# Lipids in human SU-DHL-6 lymphoma cells given imidazole ketone erastin with beta-mercaptoethanol versus erastin alone

Imidazole ketone erastin (IKE) starves cells of cysteine by blocking the cystine-glutamate antiporter system xc-, and so triggers ferroptosis. Beta-mercaptoethanol can restore cysteine supply by a route that bypasses this transporter, and so protects cells from erastin-type compounds. SU-DHL-6 diffuse large B cell lymphoma cells were treated for 24 hours with 500 nM IKE, alone or with 10 µM beta-mercaptoethanol, and lipids were measured by positive-ion liquid chromatography–mass spectrometry.

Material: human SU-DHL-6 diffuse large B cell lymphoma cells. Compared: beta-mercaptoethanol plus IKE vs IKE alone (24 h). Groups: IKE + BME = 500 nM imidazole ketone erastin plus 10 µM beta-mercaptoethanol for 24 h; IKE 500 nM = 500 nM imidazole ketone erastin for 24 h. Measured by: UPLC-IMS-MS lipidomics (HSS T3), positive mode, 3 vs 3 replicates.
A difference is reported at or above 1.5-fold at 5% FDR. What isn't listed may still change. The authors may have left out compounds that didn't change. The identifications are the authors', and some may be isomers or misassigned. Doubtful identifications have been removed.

Of 39 compounds compared, 7 were higher and none lower in “IKE + BME” than in “IKE 500 nM”.

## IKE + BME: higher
name	factor	replicates agreeing
PC 20:4_20:4	2.3×	3/3
PC 16:1_20:4	2×	3/3
PC 42:10	1.8×	3/3
PC 42:5	1.8×	3/3
PC 32:2	1.6×	3/3
LPC 16:0	1.6×	3/3
PC 38:1	1.6×	3/3

The lipids higher with beta-mercaptoethanol include phosphatidylcholines and lysophosphatidylcholine. Among them are the polyunsaturated species PC 20:4_20:4 and PC 16:1_20:4, which IKE alone lowers, so they move back toward vehicle-treated levels.